**2,3-Dihydroxy-2-methylbutanoic acid**

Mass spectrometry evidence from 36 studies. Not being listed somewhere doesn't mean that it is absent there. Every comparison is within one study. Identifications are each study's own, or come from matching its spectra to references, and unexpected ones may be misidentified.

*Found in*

- blood plasma (Homo sapiens): 7 studies
- blood serum (Homo sapiens): 5 studies
- feces (Homo sapiens): 3 studies
- blood serum (Mus musculus): 3 studies
- urine (Homo sapiens): 2 studies
- gastrocnemius muscle (Mus musculus): 2 studies
- grain (Oryza sativa): 2 studies
- leaf (Amaranthus caudatus): 1 study
- seed (Amaranthus caudatus): 1 study
- leaf (Amaranthus cruentus): 1 study
- seed (Amaranthus cruentus): 1 study
- leaf (Amaranthus hypochondriacus): 1 study
- seed (Amaranthus hypochondriacus): 1 study
- feces (Felis catus): 1 study
- Ramos cells (Homo sapiens): 1 study
- patient-derived xenograft tumor (Homo sapiens with Mus musculus): 1 study
- pancreas (Homo sapiens): 1 study
- seed (Medicago truncatula): 1 study
- visceral white adipose tissue (Mus musculus): 1 study
- placenta (Mus musculus): 1 study
- fetal serum (Mus musculus): 1 study
- quadriceps muscle (Mus musculus): 1 study
- feces (Mus musculus): 1 study
- cecal content (Rattus norvegicus): 1 study
- blood serum (Rattus norvegicus): 1 study
- cultured cells (Saccharomyces cerevisiae): 1 study
- blood serum (Sus scrofa): 1 study
- heart (Sus scrofa): 1 study
- leaf (Vitis vinifera): 1 study

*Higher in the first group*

- venous blood serum of healthy adult men | natural bodybuilders vs untrained men, at rest | 2.1x (n=7)
- dehusked grain of Hassawi red rice (Oryza sativa) | multiplex Hd2/Hd4/Hd5/GS3/GN1a/Sd1 mutant vs wild type | 1.6x (n=3)
- lyophilized dairy products made from cow's milk | yogurt (fermented) vs non-fermented milk | quantified only in yogurt (n=5)
- xenografts in Swiss nude mice of an IACS-010759-resistant patient-derived ER+ breast cancer bone metastasis model | IACS-010759 vs untreated, IACS-resistant PDX | 3x (n=6)
- xenografts in Swiss nude mice of an IACS-010759-responsive patient-derived ER+ breast cancer bone metastasis model | IACS-010759 vs untreated, IACS-responsive PDX | 14x (n=5)

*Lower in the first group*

- fasting blood plasma of adults in an inpatient feeding trial | ultra-processed diet vs unprocessed diet (2 weeks each, crossover) | 1.9x (n=20)
- human Ramos Burkitt lymphoma cells | BCR knockout vs wild type, untreated | 2.8x (n=4)